Free wine volatiles across Merlot and Tocai Friulano under full and deficit irrigation

Merlot, a red cultivar grown under a plastic cover, and Tocai Friulano, a white cultivar grown in the open, were either fully irrigated or deficit irrigated from about 25 days after flowering until harvest. The grapes were microvinified over two seasons. Merlot was fermented on its skins and seeds, while Tocai Friulano was fermented as clear juice. The free volatile fraction of the wines was measured by GC-MS/MS.

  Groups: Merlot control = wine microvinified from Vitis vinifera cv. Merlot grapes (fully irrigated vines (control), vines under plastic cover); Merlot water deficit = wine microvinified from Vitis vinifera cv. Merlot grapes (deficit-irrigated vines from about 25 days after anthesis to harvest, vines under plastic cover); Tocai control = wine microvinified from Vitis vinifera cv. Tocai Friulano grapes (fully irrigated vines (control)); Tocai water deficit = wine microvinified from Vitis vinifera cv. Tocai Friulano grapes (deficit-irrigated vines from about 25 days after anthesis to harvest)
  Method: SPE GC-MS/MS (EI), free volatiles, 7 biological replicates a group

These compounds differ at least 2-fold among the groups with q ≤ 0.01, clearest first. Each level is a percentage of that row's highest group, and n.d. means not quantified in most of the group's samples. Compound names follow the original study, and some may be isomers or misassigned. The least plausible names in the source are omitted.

metabolite	Merlot control	Merlot water deficit	Tocai control	Tocai water deficit
3-(Methylthio)-1-propanol	93	100	5	5
2-Phenylethanol	100	34	3	6
Butyric acid	41	100	3	4
Apocynin	100	77	9	10
Diethyl malate	10	7	73	100
Caprylic acid	100	73	15	17
Pantolactone	98	100	22	19
Ethyl octanoate	15	7	93	100
Ethyl lactate	25	24	99	100
cis-3-Hexen-1-ol	15	16	100	56
Ethyl butyrate	24	20	76	100
Caproic acid	100	60	21	19
trans-3-Hexen-1-ol	24	21	80	100
Monoethyl succinate	100	87	21	23
Ethyl decanoate	30	31	95	100
Acetic acid	100	91	33	37
Benzyl alcohol	74	100	27	23
Capric acid	32	34	100	87
Citronellol	100	89	29	43
Vanillin	80	100	30	27
Linalool	31	29	55	100
Diethyl succinate	74	100	35	31
Isobutyric acid	50	100	31	29
cis-Linalool oxide	34	38	72	100
5-Ethoxydihydro-2(3H)-furanone	14	17	30	100
Isoamyl acetate	48	66	95	100
Phenethyl acetate	47	36	81	100
Ethyl hexanoate	35	47	100	44

Methionol, 2-phenylethanol, caproic and caprylic acids and monoethyl succinate are higher in the Merlot wines. Ethyl esters (butyrate, octanoate, decanoate, lactate), diethyl malate and the C6 hexenols are higher in the Tocai Friulano wines. Differences between the cultivars cannot be separated from red versus white winemaking or from the plastic cover over the Merlot vines.